Metabolites detected in feces of conventional mice drinking arsenic-free water (HILIC LC-MS, positive mode)

Fecal pellets were collected from conventionally housed laboratory mice that drank water without added arsenic for two weeks, serving as the unexposed control in a study of how gut microbes handle ingested arsenic. Small polar metabolites were extracted with acetonitrile–methanol and measured by untargeted hydrophilic-interaction liquid chromatography with high-resolution mass spectrometry.

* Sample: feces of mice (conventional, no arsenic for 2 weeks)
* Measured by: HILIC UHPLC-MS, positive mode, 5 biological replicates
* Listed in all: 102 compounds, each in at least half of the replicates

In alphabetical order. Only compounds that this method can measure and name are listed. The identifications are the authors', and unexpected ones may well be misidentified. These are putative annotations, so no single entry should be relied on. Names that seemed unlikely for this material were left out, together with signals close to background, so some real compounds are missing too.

* 1-Methylhistamine
* 2-Methylbutyrylcarnitine
* 9-HODE
* Adenine
* Adenosine
* Ala-Leu
* CAR 12:0
* CAR 16:0
* CAR 18:1
* CAR 18:2
* CAR 4:0
* Carnitine
* Cer 18:1;O2/16:0
* Cholesterol
* Coenzyme Q9
* Creatine
* Creatinine
* Cytosine
* Daidzin
* Deoxyadenosine
* Deoxycarnitine
* Dihydrothymine
* Dihydrouracil
* Dimethylarsinic acid
* gamma-Glu-Ile
* gamma-Glu-Leu
* Genistein
* Gln-Val
* Glutamine
* Gly-Ile
* Gly-Lys
* Gly-Pro
* Glycitin
* Hexanoylglycine
* His-Leu
* His-Pro
* Histamine
* Hypoxanthine
* Ile-Leu
* Ile-Met
* Indole-3-carboxylic acid
* Isovalerylglycine
* Kynurenine
* Leu-Arg
* Leu-Asn
* Leu-Lys
* Leu-Thr
* Leu-Trp
* Leu-Tyr
* Leu-Val
* LPC 16:0
* LPC 18:2
* LPC 20:4
* LPC 22:6
* LPE 16:0
* LPE 16:1
* LPE 18:2
* LPI 16:0
* LPI 18:0
* Lys-Asn
* Lys-Leu
* Lys-Phe
* Lys-Thr
* Lys-Tyr
* Lys-Val
* Lysine
* Maltose
* Maltotriose
* Methylguanidine
* MG 16:0
* Muramic acid
* N-Acetylcadaverine
* N-Acetyltyrosine
* N-Carbamoylputrescine
* N1-Methyl-2-pyridone-5-carboxamide
* N2-Methylguanine
* N6-Methyladenosine
* Nicotinamide
* Oleoyl ethanolamide
* Palmitoylethanolamide
* PC 14:0_16:0
* PC 18:0_22:5
* PC 18:1_22:5
* PC 18:1_22:6
* PE 16:0_20:4
* Phe-Ala
* Phe-Gly
* Phe-Ile
* Phe-Phe
* Phe-Pro
* Phe-Thr
* Phenylalanine
* Phytosphingosine
* Pi-Methylimidazoleacetic acid
* Pro-Ala
* Pro-Asn
* Pro-Gln
* Pro-Hyp
* Thr-Phe
* Tryptophan
* Tyrosine
* Valine

The list combines host, microbial and dietary compounds. Acylcarnitines, lysophospholipids and many short dipeptides appear alongside muramic acid, a building block of bacterial cell walls, and soy isoflavones such as daidzin, glycitin and genistein, which most likely come from the chow.